**LPA 16:1**

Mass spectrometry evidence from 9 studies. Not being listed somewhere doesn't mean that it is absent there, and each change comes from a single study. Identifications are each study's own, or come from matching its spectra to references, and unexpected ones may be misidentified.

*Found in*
- salivary gland (Aedes aegypti); 1 study
- brain (Bombus terrestris); 1 study
- whole organism (Bombyx mori); 1 study
- cultured cells (Chlorella sp.); 1 study
- blood serum (Homo sapiens); 1 study
- AGS cells (Homo sapiens); 1 study
- heart (Mus musculus); 1 study
- liver (Mus musculus); 1 study
- cultured cells (Saccharomyces cerevisiae); 1 study
- hindgut (microbial community with Bombus terrestris); 1 study